**Serum metabolites of ethanol-fed versus control-fed mice (LC-MS, positive ion mode)**

Mice were fed either a 5% ethanol liquid diet or an ethanol-free control liquid diet, in a modified NIAAA model of alcoholic liver injury. Both groups were gavaged daily with phosphate-buffered saline. Serum metabolites were profiled by untargeted reverse-phase UPLC-QTOF mass spectrometry in positive ion mode.

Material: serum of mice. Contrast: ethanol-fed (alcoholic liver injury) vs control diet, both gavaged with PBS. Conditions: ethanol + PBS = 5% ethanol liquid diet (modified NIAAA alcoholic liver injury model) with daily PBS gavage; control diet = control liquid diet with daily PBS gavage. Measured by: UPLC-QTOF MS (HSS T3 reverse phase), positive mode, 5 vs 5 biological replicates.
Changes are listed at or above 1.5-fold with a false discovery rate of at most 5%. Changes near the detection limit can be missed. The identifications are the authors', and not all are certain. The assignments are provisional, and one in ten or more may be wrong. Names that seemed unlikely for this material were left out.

Of 48 compounds tested, 2 were higher and 1 lower in “ethanol + PBS” than in “control diet”.

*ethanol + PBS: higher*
* MG 18:1 [2.7x, 5/5 agree]
* LPC 18:3 [1.8x, 5/5 agree]

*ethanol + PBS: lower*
* PC 16:0_18:2 [4.7x, 5/5 agree]

The clearest changes involve glycerolipids: monoacylglycerol 18:1 and LPC 18:3 are higher with ethanol, and PC 16:0_18:2 is lower. Ethanol is known to disturb hepatic lipid handling and phosphatidylcholine metabolism. Even so, these few lipid species are untargeted library matches and should be read as leads.